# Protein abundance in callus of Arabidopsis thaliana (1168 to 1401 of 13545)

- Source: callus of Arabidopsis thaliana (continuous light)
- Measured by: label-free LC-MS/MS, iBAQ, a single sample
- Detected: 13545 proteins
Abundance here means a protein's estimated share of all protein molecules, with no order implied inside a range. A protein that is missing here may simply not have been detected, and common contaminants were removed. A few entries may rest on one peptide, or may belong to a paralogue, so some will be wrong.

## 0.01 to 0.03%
Symbol	Accession	Name
AAE7	Q8VZF1	Acetate/butyrate--CoA ligase AAE7, peroxisomal
ABCB4	O80725	ABC transporter B family member 4
ACS	B9DGD6	Acetyl-coenzyme A synthetase, chloroplastic/glyoxysomal
ACX4	Q96329	Acyl-coenzyme A oxidase 4, peroxisomal
ADK2	Q9LZG0	Adenosine kinase 2
AHL23	O23620	AT-hook motif nuclear-localized protein 23
ALDH3F1	Q70E96	Aldehyde dehydrogenase family 3 member F1
ALEU	Q8H166	Thiol protease aleurain
ALY1	Q8L773	THO complex subunit 4A
AMPD	O80452	AMP deaminase
AOC3	Q9LS01	Allene oxide cyclase 3, chloroplastic
APS4	Q9S7D8	ATP sulfurylase 4, chloroplastic
APT1	P31166	Adenine phosphoribosyltransferase 1, chloroplastic
APXS	Q42592	L-ascorbate peroxidase S, chloroplastic/mitochondrial
ASA1	P32068	Anthranilate synthase alpha subunit 1, chloroplastic
ASE1	Q9SI61	Amidophosphoribosyltransferase 1, chloroplastic
At1g19880	AT1G19880	Regulator of chromosome condensation (RCC1) family protein
At1g22410	AT1G22410	Phospho-2-dehydro-3-deoxyheptonate aldolase
At1g24050	AT1G24050	At1g24050/T23E23_11
At1g30630	Q9SA78	Coatomer subunit epsilon-1
At1g33490	AT1G33490	E3 ubiquitin-protein ligase
At1g41830	AT1G41830	AT1G41830 protein
At1g42960	AT1G42960	Inner membrane localized protein
At1g43190	Q6ICX4	Polypyrimidine tract-binding protein homolog 3
At1g50570	AT1G50570	At1g50570
At1g52730	AT1G52730	Serine-threonine kinase receptor-associated protein
At1g66250	Q9C7U5	Glucan endo-1,3-beta-glucosidase 2
At1g67360	Q9FYF7	REF/SRPP-like protein At1g67360
At2g04520	AT2G04520	Eukaryotic translation initiation factor 4C
At2g19970	AT2G19970	At2g19970
AT2G32090	AT2G32090	
At2g33220	O49313	NADH dehydrogenase [ubiquinone] 1 alpha subcomplex subunit 13-B
At2g33590	AT2G33590	CRL1
At2g47970	O82264	NPL4-like protein 2
At3g02760	F4IYF8	Histidine--tRNA ligase, cytoplasmic
At3g07680	Q9S7M9	Transmembrane emp24 domain-containing protein p24beta2
At3g11400	AT3G11400	Eukaryotic translation initiation factor 3 subunit like protein
At3g12050	AT3G12050	Uncharacterized protein At3g12050
At3g12800	Q9LTV6	Peroxisomal 2,4-dienoyl-CoA reductase [(3E)-enoyl-CoA-producing]
At3g15260	Q9LDA7	Probable protein phosphatase 2C 39
At3g18860	AT3G18860	Transducin family protein / WD-40 repeat family protein
At3g27570	AT3G27570	AT3g27570/MMJ24_12
At3g44330	AT3G44330	Nicalin
At3g48140	AT3G48140	(thale cress) hypothetical protein
At3g53970	Q9M330	Probable proteasome inhibitor
At3g54400	AT3G54400	Peptidase A1 domain-containing protein
At3g55430	AT3G55430	glucan endo-1,3-beta-D-glucosidase
At4g09670	Q9SZ83	Uncharacterized oxidoreductase At4g09670
At4g13200	Q8LDV3	Uncharacterized protein At4g13200, chloroplastic
At4g18930	O04147	Cyclic phosphodiesterase
At4g29480	AT4G29480	(thale cress) hypothetical protein
At4g31790	O81769	Probable diphthine methyl ester synthase
At4g33360	AT4G33360	Uncharacterized protein At4g33360
At4g36750	O23207	Probable NAD(P)H dehydrogenase (quinone) FQR1-like 2
At4g38220	AT4G38220	N-acyl-aliphatic-L-amino acid amidohydrolase
AT4G38350	AT4G38350	
At4g39280	Q9T034	Phenylalanine--tRNA ligase alpha subunit, cytoplasmic
At4g39680	AT4G39680	SAP domain-containing protein
At5g02240	Q94EG6	Uncharacterized protein At5g02240
At5g05670	AT5G05670	Signal recognition particle receptor subunit beta
At5g11560	AT5G11560	ER membrane protein complex subunit 1
At5g11810	AT5G11810	Uncharacterized protein
At5g15320	AT5G15320	ATP synthase E chain
AT5G16660	AT5G16660	
At5g22880	Q9FFC0	Histone H2B.10
At5g23400	AT5G23400	(thale cress) hypothetical protein
At5g23830	AT5G23830	MD-2-related lipid-recognition domain-containing protein
At5g28840	Q93VR3	GDP-mannose 3,5-epimerase
AT5G36210	AT5G36210	
At5g38830	B3LFA4	Cysteine--tRNA ligase 2, cytoplasmic
At5g39410	Q8LGI2	Probable mitochondrial saccharopine dehydrogenase-like oxidoreductase At5g39410
At5g42100	Q9FHX5	Glucan endo-1,3-beta-glucosidase 10
AT5G65760	AT5G65760	
AXR4	Q9FZ33	Protein AUXIN RESPONSE 4
BCB	Q07488	Blue copper protein
BETAB-AD	Q9SUS3	Beta-adaptin-like protein B
BGAL1	Q9SCW1	Beta-galactosidase 1
BGLU24	Q9LKR7	Beta-glucosidase 24
BOB1	Q9LV09	Protein BOBBER 1
BPA1	Q9LFD5	Binding partner of ACD11 1
BXL6	Q9LXA8	Probable beta-D-xylosidase 6
CAT1	Q96528	Catalase-1
CLB	Q9LEX1	Calcium-dependent lipid-binding protein
CLPP2	Q9FN42	ATP-dependent Clp protease proteolytic subunit 2, mitochondrial
CLPP5	Q9S834	ATP-dependent Clp protease proteolytic subunit 5, chloroplastic
CPA	Q8VYF5	N-carbamoylputrescine amidase
CPX1	Q9LR75	Coproporphyrinogen-III oxidase 1, chloroplastic
CSY2	Q9LXS6	Citrate synthase 2, peroxisomal
CYP18-2	Q9SIH1	Peptidyl-prolyl cis-trans isomerase CYP18-2
CYP22	Q9ZVJ4	Peptidyl-prolyl cis-trans isomerase CYP22
CYP71B6	O65787	Cytochrome P450 71B6
CYTB5-D	Q9ZWT2	Cytochrome B5 isoform D
DCP5	Q9C658	Protein decapping 5
DEK3	Q9SUA1	DEK domain-containing chromatin-associated protein 3
DEK4	F4K4Y5	DEK domain-containing chromatin-associated protein 4
DELTA-OAT	Q9FNK4	Ornithine aminotransferase, mitochondrial
DHAR1	Q9FWR4	Glutathione S-transferase DHAR1, mitochondrial
DHQS	Q8VYV7	3-dehydroquinate synthase, chloroplastic
DJ1D	Q9M8R4	Protein DJ-1 homolog D
ECHIA	Q6NL24	Probable enoyl-CoA hydratase 1, peroxisomal
emb2734	AT5G19820	
ENODL17	Q39131	Early nodulin-like protein 17
ETFA	Q9C6I6	Electron transfer flavoprotein subunit alpha, mitochondrial
EXO	Q9ZPE7	Protein EXORDIUM
EXPA6	Q38865	Expansin-A6
FAH	Q8RW90	Fumarylacetoacetase
FAX3	Q9ZVH7	Protein FATTY ACID EXPORT 3, chloroplastic
FBA2	Q944G9	Fructose-bisphosphate aldolase 2, chloroplastic
FER4	Q9S756	Ferritin-4, chloroplastic
FKBP53	Q93ZG9	Peptidyl-prolyl cis-trans isomerase FKBP53
FLA1	Q9FM65	Fasciclin-like arabinogalactan protein 1
FMT	F4J5S1	Clustered mitochondria protein
FOLD4	O65271	Bifunctional protein FolD 4, chloroplastic
GAD2	Q42472	Glutamate decarboxylase 2
GDPDL3	Q9SZ11	Glycerophosphodiester phosphodiesterase GDPDL3
GLU2	Q9T0P4	Ferredoxin-dependent glutamate synthase 2, chloroplastic
GLYR1	Q9LSV0	Glyoxylate/succinic semialdehyde reductase 1
GRXS17	Q9ZPH2	Monothiol glutaredoxin-S17
GSH2	P46416	Glutathione synthetase, chloroplastic
GYRA	Q9CAF6	DNA gyrase subunit A, chloroplastic/mitochondrial
HISN2	O82768	Histidine biosynthesis bifunctional protein hisIE, chloroplastic
HIT4	A2RVJ8	Protein HEAT INTOLERANT 4
HMGS	P54873	Hydroxymethylglutaryl-CoA synthase
HMT-2	Q9M1W4	Homocysteine S-methyltransferase 2
HOL1	Q0WP12	Thiocyanate methyltransferase 1
HPR2	Q9CA90	Glyoxylate/hydroxypyruvate reductase A HPR2
HSK	Q8L7R2	Homoserine kinase
HST	Q9FI78	Shikimate O-hydroxycinnamoyltransferase
IDH2	P93032	Isocitrate dehydrogenase [NAD] regulatory subunit 2, mitochondrial
ISS1	Q9C969	Aromatic aminotransferase ISS1
ISU1	O49627	Iron-sulfur cluster assembly protein 1
KDSA1	Q9AV97	2-dehydro-3-deoxyphosphooctonate aldolase 1
LON1	P93655	Lon protease homolog 1, mitochondrial
LSM3B	Q9C6K5	Sm-like protein LSM3B
LSM6A	Q9M1Z3	Sm-like protein LSM6A
MAP1A	Q9SLN5	Methionine aminopeptidase 1A
MFDX2	Q8S904	Adrenodoxin-like protein 2, mitochondrial
MLP34	Q9SSK7	MLP-like protein 34
MORF1	O49429	Multiple organellar RNA editing factor 1, mitochondrial
MOS11	Q9LZ08	Protein MODIFIER OF SNC1 11
MPPalpha2	O04308	Probable mitochondrial-processing peptidase subunit alpha-2, chloroplastic/mitochondrial
MRF3	Q8W4Q4	MA3 DOMAIN-CONTAINING TRANSLATION REGULATORY FACTOR 3
MTK	Q9C6D2	Methylthioribose kinase
MTX1	O64471	Mitochondrial outer membrane import complex protein METAXIN
MVD1	O23722	Diphosphomevalonate decarboxylase MVD1, peroxisomal
NAA15	Q8VZM1	N-terminal acetyltransferase A complex auxiliary subunit NAA15
NAP1;2	Q9ZUP3	Nucleosome assembly protein 1;2
NBP35	Q8H1Q2	Cytosolic Fe-S cluster assembly factor NBP35
NDB2	Q94BV7	External alternative NAD(P)H-ubiquinone oxidoreductase B2, mitochondrial
NSF	Q9M0Y8	Vesicle-fusing ATPase
NSP2	O49326	Thiohydroximate-O-sulfate sulfur/sulfate-lyase (nitrile-forming) NSP2
NUP50A	Q9C829	Nuclear pore complex protein NUP50A
OMR1	Q9ZSS6	Threonine dehydratase biosynthetic, chloroplastic
OST1A	Q9SFX3	Dolichyl-diphosphooligosaccharide--protein glycosyltransferase subunit 1A
OST1B	Q9ZUA0	Dolichyl-diphosphooligosaccharide--protein glycosyltransferase subunit 1B
OVA9	Q8W4F3	Glutamine--tRNA ligase, cytoplasmic
PAP10	Q9SIV9	Purple acid phosphatase 10
PATL1	Q56WK6	Patellin-1
PATL2	Q56ZI2	Patellin-2
PDH-E1 ALPHA	O24457	Pyruvate dehydrogenase E1 component subunit alpha-3, chloroplastic
PEX11E	Q84JW1	Peroxisomal membrane protein 11E
PHB2	Q9ZNT7	Prohibitin-2, mitochondrial
PHS2	Q9SD76	Alpha-glucan phosphorylase 2, cytosolic
PIP2-2	P43287	Aquaporin PIP2-2
PLDDELTA	Q9C5Y0	Phospholipase D delta
PMAT1	Q940Z5	Phenolic glucoside malonyltransferase 1
PP2AA2	Q38950	Serine/threonine-protein phosphatase 2A 65 kDa regulatory subunit A beta isoform
PPOX2	Q8S9J1	Protoporphyrinogen oxidase 2, chloroplastic/mitochondrial
PPT1	Q8RXN3	Phosphoenolpyruvate/phosphate translocator 1, chloroplastic
PRL1	Q42384	Protein pleiotropic regulatory locus 1
PRMT10	Q9MAT5	Protein arginine N-methyltransferase PRMT10
PRP39-1	Q93ZR3	Pre-mRNA-processing factor 39-1
psbC	P56778	Photosystem II CP43 reaction center protein
PSL5	Q9FN05	Probable glucan 1,3-alpha-glucosidase
PXM16	O22941	Insulin-degrading enzyme-like 1, peroxisomal
PYR1	O49686	Abscisic acid receptor PYR1
QCR6-1	Q0WWE3	Cytochrome b-c1 complex subunit 6-1, mitochondrial
RABA1C	Q9FK68	Ras-related protein RABA1c
RABA1E	O49513	Ras-related protein RABA1e
RAD52-1	Q9FVV7	DNA repair RAD52-like protein 1, mitochondrial
RALFL34	Q9FHA6	Protein RALF-like 34
RH53	Q9LUW5	DEAD-box ATP-dependent RNA helicase 53, mitochondrial
RNU1	Q42404	U1 small nuclear ribonucleoprotein 70 kDa
RPL13D	Q9FF90	Large ribosomal subunit protein eL13x
RPL36AA	O23290	Large ribosomal subunit protein eL42z/eL42y
RPL7AA	P49692	Large ribosomal subunit protein eL8z
RPP1A	Q8LCW9	Large ribosomal subunit protein P1w
RPS11B	O65569	Small ribosomal subunit protein uS17y
RPS21C	Q3E902	Small ribosomal subunit protein eS21y
RPS6A	O48549	Small ribosomal subunit protein eS6z
RZ1A	Q9LIN3	Glycine-rich RNA-binding protein RZ1A
SAM1	P23686	S-adenosylmethionine synthase 1
SC35	Q9FMG4	Serine/arginine-rich splicing factor SC35
SCP2	Q9FMN0	Sterol carrier protein 2
SE	Q9ZVD0	Serrate RNA effector molecule
SEC13B	O64740	Protein transport protein SEC13 homolog B
SHM1	Q9SZJ5	Serine hydroxymethyltransferase 1, mitochondrial
SKS1	Q8VXX5	Monocopper oxidase-like protein SKS1
SMD3B	Q9LM92	Small nuclear ribonucleoprotein SmD3b
SMT2	Q39227	24-methylenesterol C-methyltransferase 2
SOT12	P52839	Cytosolic sulfotransferase 12
SOT16	Q9C9D0	Cytosolic sulfotransferase 16
SOUL-1	AT2G37970	
SPT16	O82491	FACT complex subunit SPT16
SQD1	O48917	UDP-sulfoquinovose synthase, chloroplastic
SSL11	P92976	Protein STRICTOSIDINE SYNTHASE-LIKE 11
SSRP1	Q05153	FACT complex subunit SSRP1
STKL1	Q8LG05	Transcription factor STKL1
SYT1	Q9SKR2	Synaptotagmin-1
TIC110	Q8LPR9	Protein TIC110, chloroplastic
TIF3H1	Q9C5Z2	Eukaryotic translation initiation factor 3 subunit H
TIM44-2	Q5XF06	Mitochondrial import inner membrane translocase subunit TIM44-2
TIM50	Q8VYE2	Mitochondrial import inner membrane translocase subunit TIM50
TIM9	Q9XGX9	Mitochondrial import inner membrane translocase subunit TIM9
TKL-2	F4IW47	Transketolase-2, chloroplastic
TMN3	Q9ZPS7	Transmembrane 9 superfamily member 3
TOC34	Q38906	Translocase of chloroplast 34, chloroplastic
TOM6	Q9XIA7	Mitochondrial import receptor subunit TOM6 homolog
TRXM2	Q9SEU8	Thioredoxin M2, chloroplastic
TSB1	P14671	Tryptophan synthase beta chain 1, chloroplastic
TWN2	P93736	Valine--tRNA ligase, mitochondrial 1
U2A'	P43333	U2 small nuclear ribonucleoprotein A'
U2AF65A	O23212	Splicing factor U2af large subunit A
UBA2C	Q9LKA4	UBP1-associated protein 2C
UBC30	Q9FKT3	Ubiquitin-conjugating enzyme E2 30
UCH3	Q8GWE1	Ubiquitin carboxyl-terminal hydrolase 3
UGP2	Q9M9P3	UTP--glucose-1-phosphate uridylyltransferase 2
UGT76C2	Q9FIA0	UDP-glycosyltransferase 76C2
UKL2	Q9LK34	Uridine/cytidine kinase UKL1, chloroplastic
UP3	Q9SIP1	Stress-response A/B barrel domain-containing protein UP3
UVR8	Q9FN03	Ultraviolet-B receptor UVR8
VHA-d2	Q9LHA4	V-type proton ATPase subunit d2
VIP3	Q9SZQ5	WD repeat-containing protein VIP3
XYLA	Q9FKK7	Xylose isomerase